Serum metabolites of unexposed Sprague-Dawley rats at two weeks, negative-ion HILIC LC-MS

Blood serum was taken from Sprague-Dawley rats that served as unexposed controls in a study of lung injury caused by daily cigarette smoke exposure, a model of chronic obstructive pulmonary disease. These animals were kept alongside the smoke-exposed groups without entering the smoke chamber and were sampled at the two-week time point. Small polar molecules were profiled by hydrophilic interaction chromatography with mass spectrometry in negative ion mode.

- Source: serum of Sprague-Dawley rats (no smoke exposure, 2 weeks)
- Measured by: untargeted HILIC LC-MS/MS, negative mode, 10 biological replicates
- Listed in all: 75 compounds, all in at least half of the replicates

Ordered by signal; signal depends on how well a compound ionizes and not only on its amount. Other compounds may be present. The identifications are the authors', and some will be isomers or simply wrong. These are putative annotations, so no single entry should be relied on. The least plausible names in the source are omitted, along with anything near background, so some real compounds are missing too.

1. Lactic acid
2. Indoxyl sulfate
3. Arachidonic acid
4. Cholesterol sulfate
5. Taurine
6. Allantoin
7. Docosahexaenoic acid
8. 3-Methyl-2-oxobutanoic acid
9. alpha-Linolenic acid
10. Pyroglutamic acid
11. Glucose
12. Hippuric acid
13. Adrenic acid
14. Succinic acid
15. Uridine
16. Phenylalanine
17. Stearic acid
18. alpha-Tocopherol
19. 13-HODE
20. Taurodeoxycholic acid
21. 2-Hydroxybutyric acid
22. Tryptophan
23. EPA
24. 3-Hydroxybutyric acid
25. myo-Inositol
26. 2-Hydroxy-3-methylbutyric acid
27. Pseudouridine
28. 1,5-Anhydroglucitol
29. LPE 18:1
30. Threonic acid
31. 9,10-Dihydroxy-12-octadecenoic acid
32. 2-Oxobutanoic acid
33. Lauric acid
34. Citrulline
35. Pro-Hyp
36. Mannose
37. Creatine
38. Tauroursodeoxycholic acid
39. Pyruvic acid
40. Hydroxyphenyllactic acid
41. Hydroxyisocaproic acid
42. Ascorbic acid
43. Glycolic acid
44. 2-Oxo-4-methylthiobutanoic acid
45. Glucuronic acid
46. Indole-3-acetic acid
47. Threonine
48. Orotic acid
49. PE 16:0_18:2
50. Pyridoxal
51. Phosphate
52. Benzoic acid
53. Hexadecanedioic acid
54. 3-Hydroxy-3-methylglutaric acid
55. Gluconic acid
56. Indolelactic acid
57. Chenodeoxycholic acid
58. Citric acid
59. Phenyllactic acid
60. N-Acetylalanine
61. 1-Methylhistidine
62. Methylmalonic acid [seen in 8 of 10]
63. Glyceric acid
64. N-Acetylaspartic acid
65. Creatinine
66. 5'-Methylthioadenosine
67. p-Cresol glucuronide
68. Anserine
69. Hypotaurine
70. Tiglylglycine
71. Azelaic acid
72. Urocanic acid
73. Isobutyrylglycine
74. Carnosine
75. Taurocholic acid

Lactic acid heads the list, followed by indoxyl sulfate, a gut-microbial tryptophan product cleared by the kidney, and by polyunsaturated fatty acids such as arachidonic and docosahexaenoic acid. Hippuric acid, another microbial co-metabolite, and several bile acids, including taurine conjugates, are also detected.